# Fecal metabolites of healthy control mice, negative-mode LC-MS

Feces were collected from healthy control mice after a 12-hour fast, before sacrifice, and extracted with cold methanol. The mice served as controls in a study of whether the probiotic Lactobacillus rhamnosus GG, combined with the EGFR kinase inhibitor gefitinib, restrains non-small cell lung cancer. Negative ionization favours acids such as bile acids, fatty acids and acidic lipids.

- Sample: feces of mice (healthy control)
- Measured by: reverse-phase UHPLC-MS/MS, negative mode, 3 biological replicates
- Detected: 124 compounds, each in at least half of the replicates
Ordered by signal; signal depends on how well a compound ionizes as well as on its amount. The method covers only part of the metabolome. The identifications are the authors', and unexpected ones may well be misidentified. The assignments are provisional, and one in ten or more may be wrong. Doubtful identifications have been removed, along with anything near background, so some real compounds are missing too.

- Deoxycholic acid
- Arachidonic acid
- LPE 18:2
- LPC 18:2
- LPG 18:1
- LPC 16:0
- EPA
- LPE 18:1
- LPI 16:0
- LPG 16:0
- LPI 18:2
- LPE 15:0
- FA 22:5
- Taurochenodeoxycholic acid
- LPG 18:0
- Adrenic acid
- Soyasaponin I
- Stearic acid
- Cholic acid
- 3-Hydroxy-3-methylglutaric acid
- Ketoleucine
- Dihomo-gamma-linolenic acid
- 3-Hydroxymyristic acid
- Chenodeoxycholic acid
- FA 20:2
- 2-Hydroxycaproic acid
- Taurine
- LPC 18:1
- 4-Pyridoxic acid
- Docosapentaenoic acid
- Azelaic acid
- Pantothenic acid
- Xanthine
- Uridine
- Maltose
- Genistein
- Fructose
- LPE 18:0
- LPC 18:3
- 9,10-DiHOME
- 1,5-Anhydroglucitol
- LPC 16:1
- Phenyllactic acid
- Taurolithocholic acid
- LPS 18:0
- LPE 18:3
- 3-Hydroxybutyric acid
- Dihydrocaffeic acid
- LPI 18:1
- Cytidine
- 2-Oxoadipic acid
- Thr-Leu
- LPC 22:6
- Suberic acid
- Ferulic acid
- Xanthosine
- Thymidine
- Pentadecanoic acid
- Oxoadipic acid
- N-Acetylglutamic acid
- LPC 14:0
- N-Acetylneuraminic acid
- LPE 14:0
- Glutaric acid
- Glyceric acid
- Ala-Leu
- LPC 17:0
- 4-Hydroxyphenyllactic acid
- Lithocholic acid 3-sulfate
- Quinic acid
- 2'-Deoxyinosine
- Benzoic acid
- LPE 20:4
- LPE 16:1
- 3-Hydroxybenzoic acid
- N-Acetylalanine
- Threonine
- Phe-Phe
- Homovanillic acid
- Glucuronic acid
- Acetylglycine
- Arabitol
- 2-Hydroxyglutaric acid
- Glu-Glu
- Guanosine
- Citrulline
- LPC 20:4
- Hexadecanedioic acid
- N-Acetylaspartic acid
- AMP
- Catechol
- N-Acetylphenylalanine
- LPE 20:3
- Indoxyl sulfate
- MGDG 18:2_18:3
- Tyr-Ala
- Raffinose
- 12-HETE
- Caffeic acid
- Cholesterol sulfate
- Uric acid
- Myristic acid
- Malic acid
- Isobutyrylglycine
- 2-Oxoglutaric acid
- Asparagine
- Gluconic acid
- Ethylmalonic acid
- Guanine
- Formononetin
- LPC 20:3
- Citric acid
- Aspartic acid
- Methionine sulfoxide
- LPI 20:4
- Arginine
- Allantoin
- Malonic acid
- Glycerophosphocholine
- Orotic acid
- UMP
- IMP
- CMP
- GMP

Deoxycholic acid, a secondary bile acid made by gut bacteria from host bile acids, leads the list, followed by free polyunsaturated fatty acids and lysophospholipids. Cholic, chenodeoxycholic and taurine-conjugated bile acids also appear. Genistein, formononetin and soyasaponin I come from plant ingredients, such as soy and alfalfa, in standard rodent chow.